Title: Metabolite differences between seed kernels and seed coats of Camellia lanceoleosa

Oil camellias of section Oleifera, including the wild diploid Camellia lanceoleosa, are grown for oil-rich seeds. Each seed has an inner kernel, the oil-storing embryo tissue, enclosed by a protective seed coat, or testa. The two parts were separated, freeze-dried and extracted with 70% methanol. The extracts were profiled by widely targeted UPLC-MS/MS in multiple-reaction-monitoring mode, which gives relative peak areas for a predefined panel of metabolites.

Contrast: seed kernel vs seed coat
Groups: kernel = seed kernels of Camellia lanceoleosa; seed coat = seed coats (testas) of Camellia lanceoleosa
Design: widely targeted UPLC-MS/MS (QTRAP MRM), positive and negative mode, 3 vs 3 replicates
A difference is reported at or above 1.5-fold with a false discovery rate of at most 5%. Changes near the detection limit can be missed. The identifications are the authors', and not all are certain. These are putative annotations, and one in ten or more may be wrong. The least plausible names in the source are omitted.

Of 36 compounds tested, 8 were higher and 16 lower in “kernel” than in “seed coat”.

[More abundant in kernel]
Camelliaside A	54×, 3/3 agree
Astragalin	23×, 3/3 agree
LPC 18:2	3.7×, 3/3 agree
MG 18:1	3.7×, 3/3 agree
Spermine	2.7×, 3/3 agree
LPC 14:0	2.4×, 3/3 agree
LPC 16:0	2.4×, 3/3 agree
LPC 18:0	1.8×, 3/3 agree

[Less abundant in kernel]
Taxifolin	770×, 3/3 agree
13-Hydroxyoctadecatrienoic acid	71×, 2/2 agree
9,10,13-TriHOME	30×, 3/3 agree
MG 18:3	25×, 3/3 agree
LPE 18:3	17×, 3/3 agree
Naringenin chalcone	16×, 3/3 agree
13-HODE	14×, 3/3 agree
9-HODE	13×, 3/3 agree
Myricetin 3-galactoside	10×, 3/3 agree
Quercetin	8.6×, 3/3 agree
LPC 18:3	7.9×, 3/3 agree
Epiafzelechin	7.5×, 3/3 agree
Quercitrin	6.7×, 3/3 agree
p-Coumaroylputrescine	4.9×, 3/3 agree
alpha-Linolenic acid (tentative)	4.2×, 3/3 agree
Lauric acid	1.9×, 3/3 agree

The seed coat is much richer in the flavonoid pathway intermediates taxifolin and naringenin chalcone, in quercetin, quercitrin and epiafzelechin, and in oxidized C18 fatty acids such as 13-hydroxyoctadecatrienoic acid, TriHOME and the HODEs. The kernel is higher in the kaempferol glycosides camelliaside A and astragalin, and in several lysophosphatidylcholines. Testas act as protective layers, which fits their store of phenolic compounds.